# TG 50:5

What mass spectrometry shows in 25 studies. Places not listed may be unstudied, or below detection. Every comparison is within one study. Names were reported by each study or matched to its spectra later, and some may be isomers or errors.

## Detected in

* blood plasma (Homo sapiens): 4 studies
* blood serum (Homo sapiens): 3 studies
* seedling (Arabidopsis thaliana): 1 study
* cultured cells (Chaetoceros tenuissimus): 1 study
* seed (Chenopodium album): 1 study
* seed (Chenopodium formosanum): 1 study
* seed (Chenopodium quinoa): 1 study
* blood plasma (Gadus morhua): 1 study
* peripheral blood mononuclear cells (Homo sapiens): 1 study
* Huh7 cells (Homo sapiens): 1 study
* heart left ventricle (Homo sapiens): 1 study
* breast milk (Homo sapiens): 1 study
* OVCAR-8 cells (Homo sapiens): 1 study
* monocyte-derived macrophages (Homo sapiens with Mycobacterium tuberculosis): 1 study
* liver (Mus musculus): 1 study
* heart (Mus musculus): 1 study
* brown adipose tissue (Mus musculus): 1 study
* ovary (Mytilus edulis): 1 study
* testis (Mytilus edulis): 1 study
* leaf (Solanum lycopersicum): 1 study
* berry (Vitis vinifera): 1 study
* leaf (Zea mays): 1 study
* ocean water column (microbial community): 1 study

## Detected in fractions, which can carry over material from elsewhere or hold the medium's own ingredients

* liver, microsomes (Gadus morhua): 1 study

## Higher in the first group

* hepatocyte PGC-1α4 overexpression vs Alb-Cre control, females on MASLD diet [liver of female mice fed a high-fat, high-fructose, cholesterol-rich diet]: 4.8× (n=10)
* hepatocyte PGC-1α4 overexpression vs Alb-Cre control, males on MASLD diet [liver of male mice fed a high-fat, high-fructose, cholesterol-rich diet]: 2.1× (n=11)
* MBOAT7 sgRNA vs non-targeting sgRNA, both with MMD overexpression [human OVCAR-8 ovarian carcinoma cells]: 1.9× (n=3)
* MBOAT7 sgRNA vs non-targeting sgRNA, both in non-targeting control background [human OVCAR-8 ovarian carcinoma cells]: 1.7× (n=3)
* 200 mM NaCl (24 h) vs no NaCl, wild type [whole 11-day-old Arabidopsis thaliana seedlings grown on agar plates]: 2.2× (n=5)
* ahp2,3,5 triple mutant vs wild type, without NaCl [whole 11-day-old Arabidopsis thaliana seedlings grown on agar plates]: 1.9× (n=5)
* arr1,10,12 triple mutant vs wild type, without NaCl [whole 11-day-old Arabidopsis thaliana seedlings grown on agar plates]: 1.7× (n=5)
* ahp2,3,5 triple mutant vs wild type, both 200 mM NaCl for 24 h [whole 11-day-old Arabidopsis thaliana seedlings grown on agar plates]: 1.7× (n=5)

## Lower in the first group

* MMD re-expression vs empty vector, both in MMD knockout [human OVCAR-8 ovarian carcinoma cells]: 3.1× (n=3)
* MMD overexpression vs empty vector, both with non-targeting sgRNA [human OVCAR-8 ovarian carcinoma cells]: 2.6× (n=3)

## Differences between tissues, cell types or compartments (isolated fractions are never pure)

* ovary vs testis [Mytilus edulis]: 15× higher (n=43)